== Small molecules in pot soil with composite organic pollutants and nano-silicon dioxide ==

Soil from a pot experiment was contaminated with a mixture of organic pollutants, and some pots were also amended with nano-silicon dioxide (nano-SiO2) to see how it affects pollutant breakdown. The soil was extracted and analysed by reverse-phase liquid chromatography–mass spectrometry in positive ion mode. This page pools all treatment groups, so it describes soil from the whole experiment and no single condition.

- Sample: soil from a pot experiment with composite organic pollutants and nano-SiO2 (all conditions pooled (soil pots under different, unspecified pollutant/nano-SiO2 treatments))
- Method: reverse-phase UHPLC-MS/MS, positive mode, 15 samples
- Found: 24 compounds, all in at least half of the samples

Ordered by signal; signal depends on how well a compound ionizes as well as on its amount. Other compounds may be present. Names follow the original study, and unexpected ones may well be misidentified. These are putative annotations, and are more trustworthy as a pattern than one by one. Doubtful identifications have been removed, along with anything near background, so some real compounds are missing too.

1. Cellobiose
2. Leucine
3. Isoleucine
4. Adenosine
5. Valine
6. Indole-3-carboxaldehyde
7. Guanine
8. Proline
9. Tyrosine
10. Uracil
11. Deoxyadenosine
12. Hypoxanthine
13. LPE 18:1
14. LPE 16:1
15. Serine
16. Pseudouridine
17. Thymine
18. Nicotinic acid
19. Glucose
20. Deoxycytidine
21. Pyroglutamic acid
22. Pipecolic acid
23. Glycerophosphocholine
24. Nicotinamide

Cellobiose, the disaccharide released when cellulose is broken down, leads the list, followed by the branched-chain amino acids leucine and isoleucine, with valine close behind adenosine. Nucleosides and nucleobases such as adenosine, guanine, uracil and hypoxanthine are also prominent, which fits the turnover of microbial nucleic acids in soil. Because the treatments are pooled, these rows say nothing about the effect of nano-SiO2.